## Targeted metabolites in dissolved organic matter of ambient seawater next to Iotrochota birotulata sponges, Florida Keys

Water was sampled from just beside the inhalant side of the Caribbean sponge Iotrochota birotulata on Florida Keys reefs. This incurrent water represents the surrounding seawater before it is filtered by the sponge. After 0.2 µm filtration, dissolved organic matter was concentrated by PPL solid-phase extraction. Selected compounds were quantified against authentic standards by positive-mode LC-MS/MS.

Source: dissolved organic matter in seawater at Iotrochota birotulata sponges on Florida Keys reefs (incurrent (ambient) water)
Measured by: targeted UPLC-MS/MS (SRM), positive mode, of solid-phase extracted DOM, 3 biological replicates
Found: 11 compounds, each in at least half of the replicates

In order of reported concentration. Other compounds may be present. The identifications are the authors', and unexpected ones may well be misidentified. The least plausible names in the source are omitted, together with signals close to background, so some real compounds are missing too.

Choline; Phenylalanine; GABA: found in 2 of 3; N-Acetylglucosamine: found in 2 of 3; Tyrosine; Adenosine; N-Acetylmuramic acid: found in 2 of 3; Xanthine; 4-Aminobenzoic acid: found in 2 of 3; AMP: found in 2 of 3; Dethiobiotin.

N-acetylglucosamine and N-acetylmuramic acid are both detected, and together they make up the sugar backbone of bacterial cell-wall peptidoglycan. Choline, phenylalanine and GABA are the most abundant compounds in the panel.